**DG 16:0_20:5**

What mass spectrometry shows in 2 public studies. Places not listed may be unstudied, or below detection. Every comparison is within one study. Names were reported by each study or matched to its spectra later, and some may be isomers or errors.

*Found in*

  coelomic fluid (Azumapecten farreri)  1 study
  EO771 cells (Mus musculus)  1 study

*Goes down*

  palmitoleic acid (5 µM, 2 days) vs DMSO — mouse EO771 breast cancer cells — 4.8x (n=3)